Title: N-Carbamoylalanine

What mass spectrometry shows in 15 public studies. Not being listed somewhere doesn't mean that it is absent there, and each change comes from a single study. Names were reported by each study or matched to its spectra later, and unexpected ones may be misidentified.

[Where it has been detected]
blood serum (Homo sapiens)  4 studies
blood plasma (Homo sapiens)  4 studies
urine (Homo sapiens)  3 studies
feces (Homo sapiens)  3 studies
feces (Felis catus)  1 study

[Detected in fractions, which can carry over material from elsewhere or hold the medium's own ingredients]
cultured cells, culture medium (Enterococcus faecalis)  1 study
cultured cells, culture medium (Morganella morganii)  1 study
cultured cells, culture medium (Proteus mirabilis)  1 study
cultured cells, culture medium (Providencia stuartii)  1 study

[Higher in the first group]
urine (spot and 24-h) of adults in an inpatient feeding trial | ultra-processed diet vs unprocessed diet (2 weeks each, crossover) | 2.9× (n=20)